## Small molecules in final sedimentation tank versus contact oxidation reactor effluent of a saponification wastewater plant

In the second treatment module of this plant, wastewater passes through a contact oxidation reactor, where microbes grow as a biofilm on fixed carriers under aeration, and then settles in a final sedimentation tank. Cell-free filtrates (0.2 µm) from the two stages were compared by reverse-phase liquid chromatography–mass spectrometry.

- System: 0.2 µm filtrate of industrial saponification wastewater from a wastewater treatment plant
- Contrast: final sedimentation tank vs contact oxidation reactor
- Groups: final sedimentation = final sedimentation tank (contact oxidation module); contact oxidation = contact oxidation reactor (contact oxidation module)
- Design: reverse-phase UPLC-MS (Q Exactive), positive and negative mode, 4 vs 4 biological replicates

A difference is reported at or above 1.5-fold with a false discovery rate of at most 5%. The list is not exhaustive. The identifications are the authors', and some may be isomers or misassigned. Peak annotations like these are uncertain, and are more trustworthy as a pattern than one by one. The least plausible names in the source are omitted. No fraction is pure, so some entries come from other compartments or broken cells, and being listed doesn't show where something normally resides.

Of 8 compounds compared, none was higher and 3 lower in “final sedimentation” than in “contact oxidation”.

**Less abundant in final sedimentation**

| name | fold change | same direction in |
| --- | --- | --- |
| Pantothenic acid | 47-fold | 4/4 |
| 3-Isopropylmalic acid | 5.2-fold | 4/4 |
| Azelaic acid | 3.7-fold | 4/4 |

Pantothenic acid, 3-isopropylmalic acid and azelaic acid are all lower after final sedimentation than in the contact oxidation reactor. Pantothenic acid in particular drops to barely detected levels.